Metabolites in blood plasma of mock-infected Japanese White rabbits, positive-ion HILIC LC-MS/MS

Japanese White rabbits were given phosphate-buffered saline by mouth as uninfected controls in a study of the liver fluke Clonorchis sinensis. Plasma was taken from the ear vein one week later. Metabolites were extracted with methanol and acetonitrile, separated on an amide (HILIC) column and detected in positive ion mode.

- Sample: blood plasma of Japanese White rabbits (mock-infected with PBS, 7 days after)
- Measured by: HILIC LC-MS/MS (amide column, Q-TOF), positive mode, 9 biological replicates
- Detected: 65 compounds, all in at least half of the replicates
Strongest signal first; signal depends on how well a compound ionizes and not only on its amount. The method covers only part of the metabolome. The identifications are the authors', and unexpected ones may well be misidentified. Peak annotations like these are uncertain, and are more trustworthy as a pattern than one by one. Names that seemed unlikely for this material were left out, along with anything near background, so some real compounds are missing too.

1. Creatinine
2. Carnitine
3. Choline
4. Glycerophosphocholine
5. Proline
6. 3-Methylhistidine
7. Trimethylamine N-oxide
8. CAR 16:0
9. Leucine
10. Phenylalanine
11. Palmitic acid
12. Betaine
13. 4-Pyridoxic acid
14. Hypoxanthine
15. Citrulline
16. Glycine
17. 5'-Methylthioadenosine
18. N1-Methyl-2-pyridone-5-carboxamide
19. Histidine
20. SM 18:1;O2
21. Linoleic acid
22. Anserine
23. N-Acetylalanine
24. Acetylglycine or Phenylacetylglycine
25. Pipecolic acid
26. Tyrosine
27. Creatine
28. Inosine
29. Glutamic acid
30. Lysine
31. Glycodeoxycholic acid
32. Tryptophan
33. Heptadecanoic acid
34. Uracil
35. Kynurenine
36. Chenodeoxycholic acid
37. Glutamine
38. Cytidine
39. Adenine
40. 1-Methyladenosine
41. Serine
42. Sphingosine
43. N6,N6,N6-Trimethyllysine
44. Arachidonic acid
45. Phenylacetylglutamine
46. Urocanic acid
47. Adenosine
48. Threonine
49. Hippuric acid
50. Corticosterone
51. Guanosine
52. N6-Acetyllysine
53. Ornithine
54. 1-Methylguanosine
55. Gly-Pro
56. Cholic acid or Deoxycholic acid
57. N2,N2-Dimethylguanosine
58. Dimethylglycine
59. Glycerol 3-phosphate
60. 5-Hydroxyindoleacetic acid
61. Pyroglutamic acid
62. Glycerophosphoethanolamine
63. 2-Hydroxybutyric acid
64. Xanthine
65. Cysteine

Creatinine tops the list. Quaternary ammonium compounds that ionize strongly in positive mode follow: carnitine, choline and glycerophosphocholine, with betaine and the related amine oxide trimethylamine N-oxide further down. Amino acids, palmitoylcarnitine and a lysosphingomyelin (sphingosylphosphocholine) are also present, and rank order partly reflects how easily each compound ionizes.